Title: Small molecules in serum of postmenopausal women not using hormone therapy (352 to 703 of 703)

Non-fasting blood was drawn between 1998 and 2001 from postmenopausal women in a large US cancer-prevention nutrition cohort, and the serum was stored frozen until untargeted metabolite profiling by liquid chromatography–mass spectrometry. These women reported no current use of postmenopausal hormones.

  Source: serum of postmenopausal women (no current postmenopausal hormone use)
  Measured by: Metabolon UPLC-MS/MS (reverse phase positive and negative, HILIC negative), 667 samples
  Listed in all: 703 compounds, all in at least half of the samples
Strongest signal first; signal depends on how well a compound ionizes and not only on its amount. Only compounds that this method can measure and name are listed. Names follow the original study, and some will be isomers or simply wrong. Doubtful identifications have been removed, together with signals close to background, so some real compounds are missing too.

rank	compound	found in
352	gamma-Glu-Met	667/667
353	7-Methyluric acid	651/667
354	Docosahexaenoylcholine	664/667
355	4-Hydroxyhippuric acid	667/667
356	CAR 22:6 (tentative)	664/667
357	O-Sulfotyrosine	667/667
358	Glycoursodeoxycholic acid	667/667
359	PC 16:1_18:3 (tentative)	555/667
360	Glycerophosphoinositol (tentative)	637/667
361	N-Formylmethionine	667/667
362	N-Acetylneuraminic acid	666/667
363	4-Allylphenol sulfate	667/667
364	PC P-16:0/16:1 (tentative)	667/667
365	epsilon-(gamma-Glutamyl)lysine	666/667
366	16-Hydroxyhexadecanoic acid	667/667
367	3-Hydroxyisovaleric acid	667/667
368	3beta-Hydroxy-5-cholestenoic acid	667/667
369	1-Methylxanthine	608/667
370	2-Aminoheptanoic acid	667/667
371	17-Methylstearic acid	667/667
372	6-Hydroxyindole sulfate	667/667
373	Dihomo-linolenoylcholine	660/667
374	5-Hydroxylysine	667/667
375	Hydrocinnamic acid	667/667
376	Orotidine	665/667
377	SM 33:2;O2 (tentative)	667/667
378	gamma-Glu-Ser	647/667
379	Taurochenodeoxycholic acid	650/667
380	2-Hydroxydecanoic acid	667/667
381	1,7-Dimethyluric acid	640/667
382	Taurolithocholic acid 3-sulfate	660/667
383	3-Hydroxyhippuric acid	665/667
384	DG 16:0_20:4 (tentative)	620/667
385	N-Acetylglutamic acid	661/667
386	2-Furoylglycine	654/667
387	4-Ethylphenyl sulfate	667/667
388	2-Hydroxyadipic acid	626/667
389	N-Acetylaspartic acid	667/667
390	Acetylglycine	667/667
391	Methylsuccinic acid	666/667
392	gamma-Glu-His	667/667
393	LPE P-18:1 (tentative)	667/667
394	N2,N2-Dimethylguanosine	667/667
395	2-Aminophenol sulfate	667/667
396	Diglycerol	666/667
397	S-Methylmethionine	600/667
398	Cer 18:0;O2/16:0	667/667
399	1-Pyrroline-5-carboxylic acid	619/667
400	3-Methylglutaconic acid	665/667
401	gamma-Glu-Ala	634/667
402	S-Sulfocysteine	665/667
403	N-Acetyltaurine	667/667
404	Isocitric acid	629/667
405	Glycodeoxycholic acid sulfate	650/667
406	3beta,7alpha-Dihydroxy-5-cholestenoic acid	665/667
407	N-Acetylasparagine	666/667
408	Cortisol	666/667
409	Octadecanedioic acid	658/667
410	Arabinose	617/667
411	HexCer 18:1;O2/24:1;OH (tentative)	652/667
412	Phenylacetylcarnitine	660/667
413	Glycerol 3-phosphate	663/667
414	Taurocholenate sulfate	667/667
415	Thymol sulfate	649/667
416	Isoursodeoxycholic acid	666/667
417	3-Hydroxydodecanoic acid	661/667
418	DG 18:0_20:4 (tentative)	625/667
419	CAR 6:0;DC	662/667
420	DG 16:0_18:1 (tentative)	629/667
421	3-Methoxycatechol sulfate	651/667
422	DG 34:3 (tentative)	498/667
423	Taurodeoxycholic acid	546/667
424	Phenyllactic acid	667/667
425	N-Acetyl-1-methylhistidine (tentative)	664/667
426	Leu-Ala	557/667
427	3-Methoxytyrosine	662/667
428	5'-Methylthioadenosine	667/667
429	5alpha-Androstane-3beta,17beta-diol disulfate	655/667
430	5-Methyluridine	667/667
431	Dihydrothymine	649/667
432	CAR 24:0 (tentative)	662/667
433	Quinolinic acid	663/667
434	N-Methylpipecolic acid	586/667
435	1-Methyluric acid	580/667
436	gamma-CEHC	667/667
437	Cys-Gly	646/667
438	S1P	666/667
439	Cer 18:2;O2/16:0 (tentative)	626/667
440	Cinnamoylglycine	625/667
441	Cysteinylglycine disulfide	665/667
442	Biliverdin	665/667
443	o-Cresol sulfate	667/667
444	p-Cresol glucuronide (tentative)	655/667
445	gamma-Glu-Ile (tentative)	666/667
446	CAR 26:0 (tentative)	663/667
447	4-Vinylguaiacol sulfate	597/667
448	Nicotinamide	656/667
449	N-Acetylmethionine	666/667
450	14-HDoHE or 17-HDoHE	651/667
451	DG 16:1_20:4 (tentative)	561/667
452	Adenine	667/667
453	3-Hydroxydecanoic acid	665/667
454	16alpha-Hydroxy-DHEA 3-sulfate	654/667
455	3-Hydroxy-2-ethylpropionic acid	667/667
456	Dopamine 3-O-sulfate	667/667
457	Paraxanthine	447/667
458	Androstenediol monosulfate	665/667
459	N-Acetylglutamine	666/667
460	gamma-Glu-Phe	666/667
461	FA 22:2	667/667
462	Ferulic acid 4-sulfate	636/667
463	2-Hydroxyphenylacetic acid	562/667
464	CAR 26:1 (tentative)	667/667
465	Tetradecanedioic acid	667/667
466	Maltose	656/667
467	N-Acetylproline	555/667
468	HexCer 18:2;O2/23:0 (tentative)	655/667
469	9-Hydroxystearic acid	583/667
470	Sphingosine	649/667
471	3-Hydroxyoctanoic acid	663/667
472	Eicosanedioic acid	667/667
473	1-Methylinosine	650/667
474	Cholic acid	650/667
475	Sucrose	645/667
476	Glycochenodeoxycholic acid sulfate	642/667
477	Methylsuccinoylcarnitine	664/667
478	Tartaric acid	666/667
479	gamma-Glutamyl-2-aminobutyric acid	655/667
480	Hexadecanedioic acid	667/667
481	2-Hydroxyisocaproic acid	667/667
482	Cer 32:1;O2 (tentative)	617/667
483	Palmitoylethanolamide	667/667
484	2-Hydroxyoctanoic acid	666/667
485	Picolinic acid	624/667
486	Homocitric acid or 2-Methylcitric acid	664/667
487	Methyl glucopyranoside	664/667
488	Dihydroorotic acid	665/667
489	N6-Acetyllysine	667/667
490	Cer 17:1;O2/16:0 (tentative)	650/667
491	S-Allylcysteine	472/667
492	2,3-Dihydroxy-2-methylbutanoic acid	666/667
493	Ursodeoxycholic acid	495/667
494	2-Oxobutanoic acid	430/667
495	3-Ureidopropionic acid	663/667
496	4-Acetamidobutanoic acid	665/667
497	Taurocholic acid	636/667
498	2-Hydroxy-3-methylpentanoic acid	667/667
499	CAR 8:0;DC	628/667
500	3-Hydroxyhexanoic acid	667/667
501	S-Methylcysteine	667/667
502	Kynurenic acid	667/667
503	Valeric acid	630/667
504	DG 18:2_18:3 (tentative)	424/667
505	Ectoine	492/667
506	6-Oxopiperidine-2-carboxylic acid	667/667
507	Pimeloylcarnitine or 3-Methyladipoylcarnitine	609/667
508	LacCer 18:1;O2/22:0 (tentative)	647/667
509	Dimethyl sulfone	651/667
510	N-Acetyl-beta-alanine	667/667
511	3-(3-Hydroxyphenyl)propanoic acid	537/667
512	Pyrraline	659/667
513	Imidazoleacetic acid	597/667
514	alpha-CEHC sulfate	468/667
515	LPC 24:0	626/667
516	Vanillylmandelic acid	665/667
517	Oleoyl ethanolamide	666/667
518	Glycochenodeoxycholic acid glucuronide	658/667
519	5alpha-Pregnane-3beta,20alpha-diol disulfate	661/667
520	2-Aminoadipic acid	667/667
521	MG 20:4	597/667
522	FA 22:3	441/667
523	Hydantoin-5-propionic acid	658/667
524	Pregnenolone sulfate	640/667
525	C-Glycosyltryptophan	667/667
526	CAR 18:3 (tentative)	633/667
527	Ribitol	666/667
528	gamma-Glu-Glu	617/667
529	Cysteine-glutathione disulfide	634/667
530	CAR 20:4	570/667
531	Imidazolepropionic acid	655/667
532	DG 16:0_22:6 (tentative)	403/667
533	21-Hydroxypregnenolone disulfate	663/667
534	Salicyluric acid glucuronide (tentative)	452/667
535	N2-Acetylornithine	662/667
536	Glutamic acid 5-methyl ester	498/667
537	Cystathionine	599/667
538	Eugenol sulfate	620/667
539	Cer 35:1;O2 (tentative)	647/667
540	Eicosapentaenoylcholine	569/667
541	Cer 18:0;O2/18:0 (tentative)	605/667
542	Succinimide	637/667
543	1-Methylhistidine	666/667
544	Glycolithocholic acid	600/667
545	2-Aminooctanoic acid	654/667
546	Sphingadienine (tentative)	538/667
547	4-Hydroxyphenylpyruvic acid	666/667
548	Phosphoethanolamine	448/667
549	Theanine	354/667
550	PE 18:2_18:2 (tentative)	442/667
551	CAR 20:1 (tentative)	508/667
552	Sphinganine 1-phosphate	659/667
553	Acetaminophen	347/667
554	Guanosine	647/667
555	Hexose phosphate	642/667
556	Homocitrulline	664/667
557	12,13-DiHOME	645/667
558	Guanidoacetic acid	666/667
559	CAR 20:3 (tentative)	623/667
560	gamma-Glu-Tyr	667/667
561	12-HHTrE	407/667
562	Propyl 4-hydroxybenzoate sulfate	537/667
563	PS 18:0_18:1	550/667
564	1,3-Dimethyluric acid	555/667
565	N-Acetylvaline	666/667
566	Isobutyrylglycine	658/667
567	Thyroxine	667/667
568	Galactosylhydroxylysine	358/667
569	Gentisic acid	657/667
570	N-Acetylkynurenine	592/667
571	2-Hydroxycaproic acid	655/667
572	Cortisone	660/667
573	1,3,7-Trimethyluric acid	575/667
574	CAR 24:1 (tentative)	642/667
575	N-Acetylphenylalanine	661/667
576	Acetoacetic acid	361/667
577	N-Acetyl-3-methylhistidine (tentative)	535/667
578	N4-Acetylcytidine	514/667
579	Campesterol	575/667
580	Ile-Gly	640/667
581	Uracil	612/667
582	1,2,3-Benzenetriol sulfate	605/667
583	Isovalerylglycine	659/667
584	N-Acetylcitrulline	666/667
585	Etiocholanolone glucuronide	638/667
586	beta-Citrylglutamic acid	667/667
587	4-Hydroxyphenylacetic acid	432/667
588	9,10-DiHOME	634/667
589	N-Acetylhistidine	666/667
590	Cysteinesulfinic acid	588/667
591	CAR 17:0 (tentative)	533/667
592	Hydroquinone sulfate	666/667
593	Acetaminophen sulfate	448/667
594	CAR 20:2 (tentative)	506/667
595	3-Hydroxysebacic acid	652/667
596	Pregnanediol 3-O-glucuronide	657/667
597	Oxindole	521/667
598	Lanthionine	500/667
599	Sphinganine	550/667
600	N6-Methyladenosine	625/667
601	N-Palmitoyl serine	398/667
602	Phe-Gly	529/667
603	2,3-Dihydroxypyridine	428/667
604	N2-Acetyllysine	630/667
605	Thr-Phe	620/667
606	Dihydroferulic acid	579/667
607	Phenylpyruvic acid	659/667
608	N-Palmitoylglycine	654/667
609	N-Acetylleucine	666/667
610	Phenylacetic acid	516/667
611	CAR 20:0 (tentative)	437/667
612	CAR 3:0;DC	571/667
613	5alpha-Pregnane-3beta,20alpha-diol monosulfate	625/667
614	Benzoylcarnitine (tentative)	498/667
615	N-Oleoyl serine	650/667
616	Propionylglycine	638/667
617	Guanidinosuccinic acid	599/667
618	Guanine	427/667
619	Dopamine 4-sulfate	515/667
620	5alpha-Androstane-3alpha,17beta-diol monosulfate	594/667
621	N6-Carbamoylthreonyladenosine	667/667
622	N-Acetyltyrosine	666/667
623	Tyramine O-sulfate	652/667
624	N-Formylanthranilic acid	406/667
625	LPG 18:2 (tentative)	608/667
626	Hexanoylglutamine	649/667
627	3-Methylcytidine	471/667
628	Linoleoyl ethanolamide	626/667
629	4-Hydroxyglutamic acid	397/667
630	alpha-CEHC	423/667
631	Vanillic alcohol sulfate	553/667
632	1-Methylguanine	401/667
633	Umbelliferone sulfate	548/667
634	Deoxyinosine	603/667
635	Phenylacetylglycine	559/667
636	3-Acetylphenol sulfate	597/667
637	CAR 22:0 (tentative)	492/667
638	N-Acetyltryptophan	667/667
639	4-Hydroxyphenylacetylglutamine	655/667
640	Oxindole-3-acetic acid	446/667
641	Spermidine	492/667
642	5alpha-Pregnane-3beta,20beta-diol monosulfate	615/667
643	Sumiki's acid	423/667
644	Deoxyuridine	661/667
645	1-Methylhistamine	476/667
646	Phenylacetylglutamic acid	389/667
647	N2,N5-Diacetylornithine	659/667
648	2-Methoxyresorcinol sulfate	439/667
649	N-Acetylisoleucine	568/667
650	Anthranilic acid	353/667
651	Homovanillic acid	595/667
652	MG 22:6 (tentative)	499/667
653	3-Methyladipic acid	367/667
654	Glycohyocholic acid	564/667
655	Vanillactic acid	661/667
656	Succinyladenosine	654/667
657	2-Acetamidophenol sulfate	458/667
658	Acisoga	646/667
659	gamma-CEHC glucuronide (tentative)	612/667
660	7-Methylxanthine	358/667
661	gamma-Glu-Trp	665/667
662	3,7-Dimethyluric acid	522/667
663	Saccharin	427/667
664	S-Adenosylhomocysteine	665/667
665	4-Acetylphenol sulfate	602/667
666	DG 14:0_18:1 or DG 16:0_16:1 (tentative)	338/667
667	Indoleacetyl glutamine	594/667
668	N-Formylphenylalanine	595/667
669	Xanthosine	659/667
670	Cytosine	364/667
671	3-(3-Hydroxyphenyl)propionic acid sulfate	388/667
672	Val-Leu	405/667
673	N-Acetylcadaverine	351/667
674	His-Ala	602/667
675	Xanthurenic acid	566/667
676	3,4-Methyleneheptanoylcarnitine	575/667
677	N-Methyltaurine	355/667
678	LPG 16:0 (tentative)	424/667
679	Cysteic acid	380/667
680	N-Acetylmethionine sulfoxide	470/667
681	Ethyl glucuronide	382/667
682	2'-O-Methyluridine	646/667
683	5-Hydroxyindoleacetic acid	471/667
684	Cytidine	645/667
685	5alpha-Androstane-3beta,17alpha-diol disulfate	395/667
686	3-Methoxytyramine sulfate	651/667
687	Gln-Leu	336/667
688	3beta-Hydroxy-5-cholenoic acid	528/667
689	Furaneol sulfate	536/667
690	Dihydrouracil	396/667
691	N-Acetylaspartylglutamic acid	354/667
692	Catechol glucuronide	460/667
693	5alpha-Androstane-3beta,17beta-diol monosulfate	462/667
694	Hexanoylglycine	430/667
695	Ferulylglycine	336/667
696	Glycerophosphoserine (tentative)	345/667
697	Tauroursodeoxycholic acid	397/667
698	Indole-3-carboxylic acid	533/667
699	N-Acetylalliin	380/667
700	Corticosterone	427/667
701	5-Hydroxyindole sulfate	389/667
702	5alpha-Androstan-3alpha,17alpha-diol monosulfate	349/667
703	Indolepropionylglycine	377/667